## CDP-ribitol

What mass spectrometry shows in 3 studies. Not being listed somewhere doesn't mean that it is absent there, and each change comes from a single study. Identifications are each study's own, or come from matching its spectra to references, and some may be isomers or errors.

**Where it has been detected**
- cultured cells (Enterococcus faecalis) | 1 study
- engineered heart tissue (Homo sapiens) | 1 study
- cultured cells (Staphylococcus aureus) | 1 study